== Lipids and fatty acids detected in Zymomonas mobilis ZM4 and isobutanol-evolved strains ==

Zymomonas mobilis is an ethanol-producing bacterium being engineered to make isobutanol, a fuel alcohol that damages cell membranes. The parent strain ZM4 and lineages evolved under rising isobutanol were grown anaerobically in minimal medium, with or without 0.15 M isobutanol. Cell pellets were extracted with organic solvents, and the extracts were analysed by reverse-phase liquid chromatography–mass spectrometry. This list gives only the compound names identified across all samples together, with no amounts.

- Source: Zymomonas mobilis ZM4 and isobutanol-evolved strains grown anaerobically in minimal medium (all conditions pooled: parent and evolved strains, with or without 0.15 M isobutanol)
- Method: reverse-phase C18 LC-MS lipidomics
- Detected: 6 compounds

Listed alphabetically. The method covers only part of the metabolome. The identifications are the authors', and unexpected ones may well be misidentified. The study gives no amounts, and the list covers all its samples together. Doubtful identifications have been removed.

- Lactobacillic acid
- Myristoleic acid
- Palmitoleic acid
- PC
- PE
- PG

The detected names are membrane phospholipid classes (phosphatidylcholine, phosphatidylethanolamine and phosphatidylglycerol) and fatty acids. Phosphatidylcholine is unusual in bacteria but is a known membrane lipid of Z. mobilis. Lactobacillic acid is a cyclopropane-ring fatty acid that some bacteria make from unsaturated fatty acids already in their membranes.